## Polar metabolites in mouse MLL-AF9 leukemia cells sorted from bone marrow of vehicle-treated mice

Mouse acute myeloid leukemia cells driven by the MLL-AF9 fusion and marked with GFP were transplanted into C57BL/6J mice. The mice received vehicle (PBS) injections, after which GFP-positive viable leukemia cells were sorted from bone marrow and their polar metabolites were extracted and profiled by hydrophilic interaction LC-MS.

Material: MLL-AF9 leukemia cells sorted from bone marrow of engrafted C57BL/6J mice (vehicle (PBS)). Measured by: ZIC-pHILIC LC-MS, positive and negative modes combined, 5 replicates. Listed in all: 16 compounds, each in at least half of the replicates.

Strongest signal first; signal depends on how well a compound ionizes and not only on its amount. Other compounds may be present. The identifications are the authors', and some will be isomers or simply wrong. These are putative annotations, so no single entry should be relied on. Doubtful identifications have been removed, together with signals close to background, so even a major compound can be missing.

| Rank | Compound |
| --- | --- |
| 1 | Lactic acid |
| 2 | Betaine |
| 3 | CAR 2:0 |
| 4 | Taurine |
| 5 | Carnitine |
| 6 | Glutamic acid |
| 7 | Creatine |
| 8 | Malic acid |
| 9 | Proline |
| 10 | Aspartic acid |
| 11 | Arginine |
| 12 | 2-Hydroxyglutaric acid |
| 13 | CAR 3:0 |
| 14 | 3-Hydroxybutyric acid |
| 15 | Citric acid |
| 16 | Glutamine |

Lactic acid dominates the signal, followed by small osmolytes and carnitines such as betaine, taurine, acetylcarnitine and free carnitine. Glutamine is detected only weakly here. The cells went through dissociation, red cell lysis and sorting in buffer containing fetal bovine serum before extraction, which may shift some labile metabolites.